== Primary metabolites in roots of wild-type (Col-0) Arabidopsis thaliana seedlings ==

Roots were harvested from 18-day-old Arabidopsis thaliana Col-0 plants grown on Murashige and Skoog medium with 1% sucrose under a 16-hour day. Root extracts were derivatized (methoximation and trimethylsilylation) and profiled by gas chromatography–time-of-flight mass spectrometry, which mainly captures small polar primary metabolites and some fatty acids and sterols. Each analysed sample pooled roots from three plants.

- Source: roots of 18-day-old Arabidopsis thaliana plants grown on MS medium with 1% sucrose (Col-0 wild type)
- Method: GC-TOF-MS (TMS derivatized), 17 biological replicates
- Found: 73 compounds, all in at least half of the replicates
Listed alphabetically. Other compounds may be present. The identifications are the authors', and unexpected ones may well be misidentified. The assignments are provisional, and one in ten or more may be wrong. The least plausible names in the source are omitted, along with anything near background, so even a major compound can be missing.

- 2-Hydroxyglutaric acid
- 2-Oxoglutaric acid
- Alanine
- Allantoin
- Arabinose
- Asparagine
- Aspartic acid
- Benzoic acid
- beta-Alanine
- beta-Sitosterol
- Campesterol
- Cholesterol
- Citric acid
- Dihydrouracil
- Erythritol
- Ethanolamine
- Fructose
- Fructose 6-phosphate
- Fumaric acid
- GABA
- Galactinol
- Galactonic acid
- Galacturonic acid
- Gluconic acid
- Glucose
- Glucose 6-phosphate
- Glutamic acid
- Glutamine
- Glutaric acid
- Glyceric acid
- Glycerol 2-phosphate
- Glycerol 3-phosphate
- Glycine
- Glycolic acid
- Isoleucine
- Lactic acid
- Leucine
- Lignoceric acid
- Linoleic acid
- Lysine
- Malic acid
- Mannose 6-phosphate
- Methionine
- myo-Inositol
- myo-Inositol 1-phosphate
- Myristic acid
- Nicotianamine
- Nicotinic acid
- O-Acetylserine
- Oleic acid
- Oxalic acid — detected in 16 of 17
- Palmitic acid
- Phenylalanine
- Phosphate
- Pipecolic acid
- Proline
- Raffinose — detected in 16 of 17
- Rhamnose or Fucose
- Serine
- Shikimic acid
- Spermidine
- Stearic acid
- Stigmasterol
- Sucrose
- Threitol
- Threonic acid
- Threonic acid 1,4-lactone
- Threonine
- Trehalose
- Tyrosine
- Urea
- Valine
- Xylose

The detected compounds span the main branches of central metabolism: amino acids, sugars and sugar phosphates, tricarboxylic acid cycle intermediates such as citrate, malate, fumarate and 2-oxoglutarate, and galactinol and raffinose from the raffinose pathway. The phytosterols beta-sitosterol, campesterol and stigmasterol appear alongside free fatty acids from myristic to lignoceric acid. Because the roots grew in contact with sucrose-containing medium, part of the sucrose, glucose and fructose may come from the medium rather than from root metabolism.